Title: Serum ethanolamine and inositol phospholipids across COVID-19 severity, from asymptomatic to fatal

Serum from adults with COVID-19 and no major comorbidities was grouped by clinical severity: asymptomatic, mild (fever and pneumonia), severe (respiratory compromise), critical (mechanical ventilation, shock or organ failure requiring intensive care) and critical patients who later died. Lipids were profiled by untargeted reversed-phase LC-MS in negative ion mode.

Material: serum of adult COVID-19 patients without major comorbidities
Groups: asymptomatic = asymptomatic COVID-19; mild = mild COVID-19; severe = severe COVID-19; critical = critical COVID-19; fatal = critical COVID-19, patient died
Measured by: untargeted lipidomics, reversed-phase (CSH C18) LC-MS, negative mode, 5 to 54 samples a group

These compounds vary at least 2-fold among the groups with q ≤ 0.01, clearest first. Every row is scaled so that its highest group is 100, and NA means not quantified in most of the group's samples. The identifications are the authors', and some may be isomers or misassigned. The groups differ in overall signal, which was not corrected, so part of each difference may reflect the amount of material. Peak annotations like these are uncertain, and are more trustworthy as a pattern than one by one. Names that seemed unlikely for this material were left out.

molecule,asymptomatic,mild,severe,critical,fatal
PE 16:0_18:1,24,24,25,49,100
PE 16:0_18:2,32,27,26,43,100
PE 18:1_22:6,28,25,25,46,100
PE 16:0_20:5,23,17,24,50,100
PE 18:1_18:2,43,26,28,43,100
PE P-16:0_20:4,81,92,100,62,31
PE P-18:1_20:4,80,90,100,73,38
PE O-16:0_22:5,89,100,87,54,41
PI 18:0_20:3,81,80,87,100,50

Diacyl PE species such as PE 16:0_18:1 and PE 16:0_20:5 are highest in patients who died, with the critical group intermediate. The plasmalogen and ether PE species (PE P-16:0_20:4, PE P-18:1_20:4, PE O-16:0_22:5) move the other way, lowest in fatal cases. Critically ill patients differ from the others in treatment, nutrition and time in intensive care, which may contribute to these differences.